# Fission yeast (Schizosaccharomyces pombe) polar metabolites in 0.3% versus 2% glucose, negative-mode LC-MS

Haploid wild-type fission yeast was cultured in EMM2 minimal medium containing either 0.3% glucose (17 mM) or the usual 2% (111 mM), which is a mild reduction that still supports normal division. Cell extracts were analysed by hydrophilic-interaction LC-MS in negative ion mode, with identities confirmed against pure standards.

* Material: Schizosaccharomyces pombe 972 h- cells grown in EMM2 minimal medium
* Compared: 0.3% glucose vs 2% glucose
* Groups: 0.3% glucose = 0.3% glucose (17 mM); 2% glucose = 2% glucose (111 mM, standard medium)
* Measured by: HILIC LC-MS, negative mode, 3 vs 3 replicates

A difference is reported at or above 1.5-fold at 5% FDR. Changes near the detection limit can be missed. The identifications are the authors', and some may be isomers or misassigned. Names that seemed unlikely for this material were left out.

Of 18 compounds tested, 1 was higher and none lower in “0.3% glucose” than in “2% glucose”.

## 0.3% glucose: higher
* Trehalose | 2.4×, 3/3 agree

Trehalose is about 2.4-fold higher at 0.3% glucose. The change is smaller than at lower glucose levels.